Targeted metabolites in Thalassiosira pseudonana culture filtrate after 8 h co-culture with Stenotrophomonas sp. SKA14 (positive ion mode)

The gammaproteobacterium Stenotrophomonas sp. SKA14 was inoculated into seven-day axenic cultures of the diatom Thalassiosira pseudonana, whose exudates were the only organic carbon available. Cell-free filtrate taken 8 h later was derivatized with benzoyl chloride and quantified against standards by targeted LC-MS/MS in positive ion mode. Gammaproteobacteria of this kind can use both small metabolites and polymer components.

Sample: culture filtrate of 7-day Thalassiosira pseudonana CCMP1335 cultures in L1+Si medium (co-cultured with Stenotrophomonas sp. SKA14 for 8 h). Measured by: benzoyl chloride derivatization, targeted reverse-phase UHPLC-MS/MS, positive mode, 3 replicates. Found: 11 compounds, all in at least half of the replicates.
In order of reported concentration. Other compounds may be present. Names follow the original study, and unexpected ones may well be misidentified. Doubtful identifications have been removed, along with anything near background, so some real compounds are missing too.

| rank | compound |
| --- | --- |
| 1 | Chitobiose |
| 2 | Asparagine |
| 3 | Glutamine |
| 4 | Chitotriose |
| 5 | N-Acetylglucosamine |
| 6 | Leucine |
| 7 | Guanosine |
| 8 | Adenine |
| 9 | Inosine |
| 10 | Adenosine |
| 11 | Dethiobiotin |

Chitin-derived sugars are prominent: chitobiose, chitotriose and the monomer N-acetylglucosamine all appear near the top, together with asparagine and glutamine. Leucine and several purine nucleosides are also detected.